## 1-(3-Aminopropyl)-2-pyrrolidone

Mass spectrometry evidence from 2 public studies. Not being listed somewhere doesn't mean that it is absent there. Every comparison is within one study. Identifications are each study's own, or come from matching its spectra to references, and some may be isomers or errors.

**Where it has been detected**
* blood plasma (Mus musculus)	1 study
* heart (Mus musculus)	1 study

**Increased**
* day 21 vs day 10 of experimental autoimmune myocarditis, vehicle-treated — blood plasma of male BALB/c mice with experimental autoimmune myocarditis — 4× (n=6)